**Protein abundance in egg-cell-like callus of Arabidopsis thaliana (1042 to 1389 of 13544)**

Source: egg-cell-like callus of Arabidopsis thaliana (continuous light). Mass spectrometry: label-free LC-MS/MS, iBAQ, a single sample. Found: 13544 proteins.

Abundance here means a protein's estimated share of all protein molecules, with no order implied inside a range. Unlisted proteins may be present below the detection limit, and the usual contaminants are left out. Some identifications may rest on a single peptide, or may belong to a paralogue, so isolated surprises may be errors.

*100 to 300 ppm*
  AAO1 (Indole-3-acetaldehyde oxidase)
  ABCF1 (ABC transporter F family member 1)
  ACA11 (Putative calcium-transporting ATPase 11, plasma membrane-type)
  ACCT2 (Acetyl-CoA acetyltransferase 2)
  ACX1 (Peroxisomal acyl-coenzyme A oxidase 1)
  ADK2 (Adenosine kinase 2)
  AGO5 (Protein argonaute 5)
  AHASS2 (Acetolactate synthase small subunit 2, chloroplastic)
  AHL23 (AT-hook motif nuclear-localized protein 23)
  AIR12 (Auxin-induced in root cultures protein 12)
  AKHSDH2 (Bifunctional aspartokinase/homoserine dehydrogenase 2, chloroplastic)
  AL4 (PHD finger protein ALFIN-LIKE 4)
  ALDH5F1 (Succinate-semialdehyde dehydrogenase, mitochondrial)
  ALDH6B2 (Methylmalonate-semialdehyde dehydrogenase [acylating], mitochondrial)
  APM1 (Aminopeptidase M1)
  APS1 (ATP sulfurylase 1, chloroplastic)
  APS4 (ATP sulfurylase 4, chloroplastic)
  APT1 (Adenine phosphoribosyltransferase 1, chloroplastic)
  APXS (L-ascorbate peroxidase S, chloroplastic/mitochondrial)
  ARAC5 (Rac-like GTP-binding protein ARAC5)
  ARD3 (Acireductone dioxygenase 3)
  ARGAH1 (Arginase 1, mitochondrial)
  ARP2 (Large ribosomal subunit protein uL3y)
  At1g01800 (NAD(P)-binding Rossmann-fold superfamily protein)
  At1g04850 (UBA domain-containing protein)
  At1g05320 (Uncharacterized protein At1g05320)
  At1g06760 (Histone H1.1)
  At1g08530 (Chitinase-like protein)
  At1g09150 ((thale cress) hypothetical protein)
  At1g14210 (Uncharacterized protein)
  At1g14650 (Probable splicing factor 3A subunit 1)
  At1g15270 (Uncharacterized protein At1g15270)
  At1g19880 (Regulator of chromosome condensation (RCC1) family protein)
  At1g20050 (Probable 3-beta-hydroxysteroid-Delta(8),Delta(7)-isomerase)
  At1g20890 (Caveolin-1 protein)
  At1g23440 ((thale cress) hypothetical protein)
  AT1G25211
  At1g26460 (Pentatricopeptide repeat-containing protein At1g26460, mitochondrial)
  At1g26850 (Probable methyltransferase PMT2)
  At1g42960 (Inner membrane localized protein)
  At1g43190 (Polypyrimidine tract-binding protein homolog 3)
  At1g50380 (Prolyl endopeptidase)
  At1g53760 ((thale cress) hypothetical protein)
  At1g56190 (Phosphoglycerate kinase 2, chloroplastic)
  At1g60420 (Probable nucleoredoxin 1)
  At1g63290 (Ribulose-phosphate 3-epimerase)
  At1g76810 (Translation initiation factor IF-2 like protein)
  At1g77550 (At1g77550)
  At1g77710 (Ubiquitin-fold modifier 1)
  At1g79010 (NADH dehydrogenase [ubiquinone] iron-sulfur protein 8-A, mitochondrial)
  At2g02770 (4'-phosphopantetheinyl transferase domain protein)
  At2g05830 (Methylthioribose-1-phosphate isomerase)
  At2g18110 (Elongation factor 1-delta 2)
  At2g20760 (Clathrin light chain 1)
  At2g21620 ((thale cress) hypothetical protein)
  At2g27730 (Uncharacterized protein At2g27730, mitochondrial)
  AT2G30200
  At2g38430 (DUF7903 domain-containing protein)
  At2g39080 (Uncharacterized protein At2g39080)
  At2g39795 (Uncharacterized protein At2g39795, mitochondrial)
  At2g40290 (Eukaryotic translation initiation factor 2 subunit alpha homolog)
  At2g42690 (Phospholipase A1-IIdelta)
  At2g44050 (6,7-dimethyl-8-ribityllumazine synthase, chloroplastic)
  At3g01130 (ATP synthase E chain)
  At3g02880 (Probable inactive receptor kinase At3g02880)
  At3g03100 (Probable NADH dehydrogenase [ubiquinone] 1 alpha subcomplex subunit 12)
  At3g03980 (NADPH-dependent aldehyde reductase-like protein, chloroplastic)
  At3g04600 (Tryptophan--tRNA ligase, cytoplasmic)
  At3g07640 ((thale cress) hypothetical protein)
  At3g07680 (Transmembrane emp24 domain-containing protein p24beta2)
  AT3G07720
  At3g11780 (MD-2-related lipid recognition domain-containing protein / ML domain-containing protein)
  At3g12130 (Zinc finger CCCH domain-containing protein 36)
  At3g12260 (NADH dehydrogenase [ubiquinone] 1 alpha subcomplex subunit 6)
  At3g12800 (Peroxisomal 2,4-dienoyl-CoA reductase [(3E)-enoyl-CoA-producing])
  At3g16850 (Pectin lyase-like superfamily protein)
  At3g17160 (At3g17160)
  At3g18580 ((thale cress) hypothetical protein)
  At3g20670 (Probable histone H2A.2)
  At3g22520 (DUF7081 domain-containing protein)
  At3g22850 ((thale cress) hypothetical protein)
  AT3G44100
  At3g44330 (Nicalin)
  At3g51890 (Clathrin light chain 3)
  At3g62360 (Uncharacterized protein At3g62360)
  At3g63000 (NPL4-like protein 1)
  At4g00920 (COP1-interacting protein-like protein)
  At4g17260 (L-lactate dehydrogenase)
  At4g21620 ((thale cress) hypothetical protein)
  At4g22285 (Ubiquitin C-terminal hydrolases superfamily protein)
  At4g23895 (AT4G23895 protein)
  At4g25900 (glucose-6-phosphate 1-epimerase)
  At4g26870 (Aspartate--tRNA ligase 1, cytoplasmic)
  At4g27450 ((thale cress) hypothetical protein)
  At4g29120 (Probable 3-hydroxyisobutyrate dehydrogenase-like 1, mitochondrial)
  At4g29680 (Alkaline-phosphatase-like family protein)
  At4g31340 (Uncharacterized protein At4g31340)
  At4g31790 (Probable diphthine methyl ester synthase)
  At4g33400 (Dem-like protein)
  At4g35850 (Pentatricopeptide repeat-containing protein At4g35850, mitochondrial)
  At4g37210 (Tetratricopeptide SHNi-TPR domain-containing protein)
  At4g39680 (SAP domain-containing protein)
  At5g08100 (Isoaspartyl peptidase/L-asparaginase 1)
  At5g09390 (OCRE domain-containing protein)
  At5g09620 (Octicosapeptide/Phox/Bem1p family protein)
  At5g10160 (3-hydroxyacyl-[acyl-carrier-protein] dehydratase)
  At5g11770 (NADH dehydrogenase [ubiquinone] iron-sulfur protein 7, mitochondrial)
  At5g11810 (Uncharacterized protein)
  At5g13210 (AT5g13210/T31B5_30)
  At5g15320 (ATP synthase E chain)
  At5g17000 (2-alkenal reductase [NAD(P)(+)])
  At5g21060 (Homoserine dehydrogenase)
  At5g25770 (Alpha/beta-Hydrolases superfamily protein)
  At5g26280 (AT5g26280/T19G15_130)
  At5g27760 ((thale cress) hypothetical protein)
  At5g36230 (ARM repeat superfamily protein)
  AT5G43960
  At5g46070 (Uncharacterized protein At5g46070)
  At5g48960 (HAD-superfamily hydrolase, subfamily IG, 5'-nucleotidase)
  At5g51830 (Probable fructokinase-7)
  At5g53620 (DUF7725 domain-containing protein)
  At5g54750 (Trafficking protein particle complex subunit)
  AT5G54760
  At5g57330 (glucose-6-phosphate 1-epimerase)
  At5g58110 (AT5g58110/k21l19_90)
  At5g59390 (XH/XS domain-containing protein)
  At5g64250 (Uncharacterized protein)
  AT5G64910
  B''GAMMA (Probable serine/threonine protein phosphatase 2A regulatory subunit B''gamma)
  BAG4 (BAG family molecular chaperone regulator 4)
  BCAT5 (Branched-chain-amino-acid aminotransferase 5, chloroplastic)
  BETAB-AD (Beta-adaptin-like protein B)
  CAC3 (Acetyl-coenzyme A carboxylase carboxyl transferase subunit alpha, chloroplastic)
  CAND1 (Cullin-associated NEDD8-dissociated protein 1)
  CBR1 (NADH--cytochrome b5 reductase 1)
  CBSCBS2 (SNF1-related protein kinase regulatory subunit gamma-1-like)
  CGR2 (Probable pectin methylesterase CGR2)
  CLPP4 (ATP-dependent Clp protease proteolytic subunit 4, chloroplastic)
  CPA (N-carbamoylputrescine amidase)
  CPEFG (Elongation factor G, chloroplastic)
  CPX1 (Coproporphyrinogen-III oxidase 1, chloroplastic)
  CRRSP61 (Putative cysteine-rich repeat secretory protein 61)
  CRWN1 (Protein CROWDED NUCLEI 1)
  CSN3 (COP9 signalosome complex subunit 3)
  CSN7 (COP9 signalosome complex subunit 7)
  CSN8 (COP9 signalosome complex subunit 8)
  CYCLASE1 (Cyclase-like protein 1)
  CYTB5-D (Cytochrome B5 isoform D)
  DCD (Bifunctional D-cysteine desulfhydrase/1-aminocyclopropane-1-carboxylate deaminase, mitochondrial)
  DDB1A (DNA damage-binding protein 1a)
  DHQS (3-dehydroquinate synthase, chloroplastic)
  DJ1E (DJ-1 protein homolog E)
  DRG3 (Developmentally-regulated G-protein 3)
  DRT101 (Phosphoacetylglucosamine mutase)
  DUT (Deoxyuridine 5'-triphosphate nucleotidohydrolase)
  EFTS (Elongation factor Ts, mitochondrial)
  EIF4E1 (Eukaryotic translation initiation factor 4E-1)
  EMB1796 (Pentatricopeptide repeat-containing protein At3g49240, mitochondrial)
  EMB3003 (Dihydrolipoyllysine-residue acetyltransferase component 5 of pyruvate dehydrogenase complex, chloroplastic)
  ENODL7 (Early nodulin-like protein 7)
  EXL3 (Protein EXORDIUM-like 3)
  EXL4 (Protein EXORDIUM-like 4)
  FAHD1 (Oxaloacetate tautomerase FAHD1, mitochondrial)
  FAX1 (Protein FATTY ACID EXPORT 1, chloroplastic)
  FC1 (Ferrochelatase-1, chloroplastic/mitochondrial)
  FER1 (Ferritin-1, chloroplastic)
  FIP1 (GEM-like protein 1)
  FKBP42 (Peptidyl-prolyl cis-trans isomerase FKBP42)
  FLK (Flowering locus K homology domain)
  FMT (Clustered mitochondria protein)
  FOLD4 (Bifunctional protein FolD 4, chloroplastic)
  FRO1 (NADH dehydrogenase [ubiquinone] iron-sulfur protein 4, mitochondrial)
  FTSZ1 (Cell division protein FtsZ homolog 1, chloroplastic)
  GAPC2 (Glyceraldehyde-3-phosphate dehydrogenase GAPC2, cytosolic)
  GEP (Probable glutamyl endopeptidase, chloroplastic)
  GH3.15 (Indole-3-acetic acid-amido synthetase GH3.15)
  GH3.17 (Indole-3-acetic acid-amido synthetase GH3.17)
  GLDH (L-galactono-1,4-lactone dehydrogenase, mitochondrial)
  GLN1-2 (Glutamine synthetase cytosolic isozyme 1-2)
  GLT1 (Glutamate synthase 1 [NADH], chloroplastic)
  gpmA2 (2,3-bisphosphoglycerate-dependent phosphoglycerate mutase 2)
  GRF5 (14-3-3-like protein GF14 upsilon)
  GRXS15 (Monothiol glutaredoxin-S15, mitochondrial)
  GSTU5 (Glutathione S-transferase U5)
  HACL (2-hydroxyacyl-CoA lyase)
  HAT (Zinc finger BED domain-containing protein DAYSLEEPER)
  HMGS (Hydroxymethylglutaryl-CoA synthase)
  HP30-1 (Chloroplastic import inner membrane translocase subunit HP30-1)
  HSP70-2 (Heat shock 70 kDa protein 2)
  HXK1 (Hexokinase-1)
  IMDH3 (3-isopropylmalate dehydrogenase 3, chloroplastic)
  ITPK1 (Inositol-tetrakisphosphate 1-kinase 1)
  KDSA1 (2-dehydro-3-deoxyphosphooctonate aldolase 1)
  KLCR1 (Protein KINESIN LIGHT CHAIN-RELATED 1)
  KPNB1 (Importin subunit beta-1)
  LACS9 (Long chain acyl-CoA synthetase 9, chloroplastic)
  LON1 (Lon protease homolog 1, mitochondrial)
  LPD2 (Dihydrolipoyl dehydrogenase 2, chloroplastic)
  LSM4 (Sm-like protein LSM4)
  LSM6A (Sm-like protein LSM6A)
  LSM8 (Sm-like protein LSM8)
  MCM5 (DNA replication licensing factor MCM5)
  MDAR5 (Monodehydroascorbate reductase, chloroplastic/mitochondrial)
  MIC60 (MICOS complex subunit MIC60, mitochondrial)
  MOD1 (Enoyl-[acyl-carrier-protein] reductase [NADH], chloroplastic)
  MORF5 (Multiple organellar RNA editing factor 5, chloroplastic/mitochondrial)
  MOS11 (Protein MODIFIER OF SNC1 11)
  MPK3 (Mitogen-activated protein kinase 3)
  MPK6 (Mitogen-activated protein kinase 6)
  MRF3 (MA3 DOMAIN-CONTAINING TRANSLATION REGULATORY FACTOR 3)
  MT-CYB (Cytochrome b)
  MTK (Methylthioribose kinase)
  MTX1 (Mitochondrial outer membrane import complex protein METAXIN)
  NAD-ME1 (NAD-dependent malic enzyme 1, mitochondrial)
  NAD-ME2 (NAD-dependent malic enzyme 2, mitochondrial)
  NIR1 (Ferredoxin--nitrite reductase, chloroplastic)
  NPC3 (Non-specific phospholipase C3)
  NRPB3 (DNA-directed RNA polymerases II, IV and V subunit 3)
  NRPB8A (DNA-directed RNA polymerases II and V subunit 8A)
  NSH3 (Nucleoside hydrolase 3)
  NSP4 (Thiohydroximate-O-sulfate sulfur/sulfate-lyase (nitrile-forming) NSP4)
  NUP93A (Nuclear pore complex protein NUP93A)
  OMTF3
  ORP3C (Oxysterol-binding protein-related protein 3C)
  OSM34 (Osmotin-like protein OSM34)
  PAA1 (Proteasome subunit alpha type-6-A)
  PAB8 (Polyadenylate-binding protein 8)
  PAI1 (N-(5'-phosphoribosyl)anthranilate isomerase 1, chloroplastic)
  PAP3 (Probable plastid-lipid-associated protein 3, chloroplastic)
  PAT1 (Anthranilate phosphoribosyltransferase, chloroplastic)
  PATL6 (Patellin-6)
  PCBER1 (Phenylcoumaran benzylic ether reductase 1)
  PDH-E1 BETA (Pyruvate dehydrogenase E1 component subunit beta-2, chloroplastic)
  PDIL5-2 (Protein disulfide-isomerase 5-2)
  PER12 (Peroxidase 12)
  PER2
  PER55 (Peroxidase 55)
  PER57 (Peroxidase 57)
  PFK5 (ATP-dependent 6-phosphofructokinase 5, chloroplastic)
  PFP-BETA1 (Pyrophosphate--fructose 6-phosphate 1-phosphotransferase subunit beta 1)
  PGD1 (6-phosphogluconate dehydrogenase, decarboxylating 1, chloroplastic)
  PGIP2 (Polygalacturonase inhibitor 2)
  PHOS32 (Universal stress protein PHOS32)
  PIP1-1 (Aquaporin PIP1-1)
  PIP2-2 (Aquaporin PIP2-2)
  PIP2-5 (Probable aquaporin PIP2-5)
  PLDDELTA (Phospholipase D delta)
  PMDH1 (Malate dehydrogenase 1, peroxisomal)
  PPC1 (Phosphoenolpyruvate carboxylase 1)
  PRA1B2 (PRA1 family protein B2)
  PRMT11 (Protein arginine N-methyltransferase 1.1)
  PRMT13 (Probable histone-arginine methyltransferase 1.3)
  PRP39-1 (Pre-mRNA-processing factor 39-1)
  psbC (Photosystem II CP43 reaction center protein)
  PUR7 (Phosphoribosylaminoimidazole-succinocarboxamide synthase, chloroplastic)
  PUX8 (Plant UBX domain-containing protein 8)
  RABD2B (Ras-related protein RABD2b)
  RABG3A (Ras-related protein RABG3a)
  RAD23D (Ubiquitin receptor RAD23d)
  RAD52-1 (DNA repair RAD52-like protein 1, mitochondrial)
  RAD52-2 (DNA repair RAD52-like protein 2, chloroplastic)
  RAPTOR1 (Regulatory-associated protein of TOR 1)
  RBG4 (Glycine-rich RNA-binding protein 4, mitochondrial)
  RBG5 (Glycine-rich RNA-binding protein 5, mitochondrial)
  RBP45B (Polyadenylate-binding protein RBP45B)
  RBP47B' (Polyadenylate-binding protein RBP47B')
  RD19A (Cysteine protease RD19A)
  RER2 (Protein RETICULATA-RELATED 2, chloroplastic)
  RER4 (Protein RETICULATA-RELATED 4, chloroplastic)
  RGGB (RGG repeats nuclear RNA binding protein B)
  RGP1 (UDP-arabinopyranose mutase 1)
  RGP4 (Probable UDP-arabinopyranose mutase 4)
  RHIP1 (RGS1-HXK1-interacting protein 1)
  RICE1 (Protein RISC-INTERACTING CLEARING 3'-5' EXORIBONUCLEASE 1)
  RNU1 (U1 small nuclear ribonucleoprotein 70 kDa)
  RPA2A (Replication protein A 32 kDa subunit A)
  RPL19B (Large ribosomal subunit protein eL19z)
  RPL27AC (Large ribosomal subunit protein uL15x)
  RPL35B (Large ribosomal subunit protein uL29y)
  RPL5B (Large ribosomal subunit protein uL18y)
  RPL7AA (Large ribosomal subunit protein eL8z)
  RPN13 (26S proteasome regulatory subunit RPN13)
  RPP1A (Large ribosomal subunit protein P1w)
  RPP2B (Large ribosomal subunit protein P2y)
  RPS11B (Small ribosomal subunit protein uS17y)
  RPS12A (Small ribosomal subunit protein eS12z)
  RPS15AD (Small ribosomal subunit protein uS8x)
  RPS19C (Small ribosomal subunit protein eS19x)
  RPS21C (Small ribosomal subunit protein eS21y)
  RPS3A (Small ribosomal subunit protein uS3z)
  RTNLB2 (Reticulon-like protein B2)
  RTNLB3 (Reticulon-like protein B3)
  SAE1B-2
  SCP2 (Sterol carrier protein 2)
  SCPL24 (Serine carboxypeptidase 24)
  SCPL25 (Serine carboxypeptidase-like 25)
  SCPL34 (Serine carboxypeptidase-like 34)
  SCPL45 (Serine carboxypeptidase-like 45)
  SDR2b (Short-chain dehydrogenase/reductase 2b)
  SEC13A (Protein transport protein SEC13 homolog A)
  SEC13B (Protein transport protein SEC13 homolog B)
  SGPP (Haloacid dehalogenase-like hydrolase domain-containing protein Sgpp)
  SGT1A (Protein SGT1 homolog A)
  SMB
  SOX (Sulfite oxidase)
  SPDSYN2 (Spermidine synthase 2)
  SPP3B (Probable sucrose-phosphatase 3b)
  SPT16 (FACT complex subunit SPT16)
  SR34A (Serine/arginine-rich splicing factor SR34A)
  STP1 (Sugar transport protein 1)
  SYT1 (Synaptotagmin-1)
  TBL37 (Protein trichome birefringence-like 37)
  TET8 (Tetraspanin-8)
  TIM50 (Mitochondrial import inner membrane translocase subunit TIM50)
  TIM8 (Mitochondrial import inner membrane translocase subunit TIM8)
  TIM9 (Mitochondrial import inner membrane translocase subunit TIM9)
  TMN1 (Transmembrane 9 superfamily member 1)
  TMN3 (Transmembrane 9 superfamily member 3)
  TMN7 (Transmembrane 9 superfamily member 7)
  TOM40-2 (Probable mitochondrial import receptor subunit TOM40-2)
  TOM5 (Mitochondrial import receptor subunit TOM5 homolog)
  TPS7 (Probable alpha,alpha-trehalose-phosphate synthase [UDP-forming] 7)
  TRN1 (Transportin-1)
  TUBA1 (Tubulin alpha-1 chain)
  TUBB7 (Tubulin beta-7 chain)
  TUBB9 (Tubulin beta-9 chain)
  TUBG1 (Tubulin gamma-1 chain)
  U2AF65A (Splicing factor U2af large subunit A)
  UBC13 (Ubiquitin-conjugating enzyme E2 13)
  UBC2 (Ubiquitin-conjugating enzyme E2 2)
  UBC30 (Ubiquitin-conjugating enzyme E2 30)
  UEV1D (Ubiquitin-conjugating enzyme E2 variant 1D)
  UGD2 (UDP-glucose 6-dehydrogenase 2)
  UGT76C2 (UDP-glycosyltransferase 76C2)
  UGT89B1 (Flavonol 3-O-glucosyltransferase UGT89B1)
  UGT92A1 (UDP-glycosyltransferase 92A1)
  UKL2 (Uridine/cytidine kinase UKL1, chloroplastic)
  UMK3 (UMP-CMP kinase 3)
  UP3 (Stress-response A/B barrel domain-containing protein UP3)
  UPF1 (Regulator of nonsense transcripts 1 homolog)
  UPL2 (E3 ubiquitin-protein ligase UPL2)
  VHA-D (V-type proton ATPase subunit D)
  VHA-d2 (V-type proton ATPase subunit d2)
  VPS29 (Vacuolar protein sorting-associated protein 29)
  WHY2 (Single-stranded DNA-binding protein WHY2, mitochondrial)
  WLIM1 (LIM domain-containing protein WLIM1)
  XERO2 (Dehydrin Xero 2)
  XPO1 (Protein EXPORTIN 1A)